**Bile acids in Lactobacillus reuteri cultures supplemented with taurocholic acid**

Lactobacillus reuteri GZ-1, a strain isolated from piglet jejunum, was grown in MRS broth and given 100 µM taurocholic acid once the culture reached an OD600 of 0.3. Whole cultures were frozen after 72 h and their bile acids were quantified by targeted LC-MS/MS, then compared with cultures that received no bile acid. Bacterial bile salt hydrolases cleave the taurine from conjugated bile acids, so taurocholic acid can be converted to free cholic acid.

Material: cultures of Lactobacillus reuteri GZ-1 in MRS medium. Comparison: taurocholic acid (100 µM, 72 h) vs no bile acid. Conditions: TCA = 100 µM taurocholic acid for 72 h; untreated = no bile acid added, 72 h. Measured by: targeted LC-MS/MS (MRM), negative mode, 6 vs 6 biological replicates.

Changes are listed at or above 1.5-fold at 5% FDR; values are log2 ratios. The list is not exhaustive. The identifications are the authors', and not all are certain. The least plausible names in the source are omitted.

Of 4 compounds tested, 4 were higher and none lower in “TCA” than in “untreated”.

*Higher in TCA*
Taurocholic acid: +10.2, 6/6 agree; Cholic acid: +9.2, 6/6 agree; Chenodeoxycholic acid: +2.5, 6/6 agree; Hyocholic acid: +2.0, 6/6 agree.

The added taurocholic acid rose by more than a thousandfold and free cholic acid by several hundredfold, which fits deconjugation by bile salt hydrolase. The much smaller rises in chenodeoxycholic and hyocholic acid may come from minor components of the supplement rather than from bacterial metabolism. Samples were whole cultures, so the values combine medium and cells.